TG 57:5

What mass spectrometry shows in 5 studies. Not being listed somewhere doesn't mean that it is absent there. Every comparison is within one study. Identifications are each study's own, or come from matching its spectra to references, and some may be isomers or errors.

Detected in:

young adult (Caenorhabditis elegans); 1 study
adult (Caenorhabditis elegans); 1 study
Huh7 cells (Homo sapiens); 1 study
breast milk (Homo sapiens); 1 study
esophageal squamous cell carcinoma cells (Homo sapiens); 1 study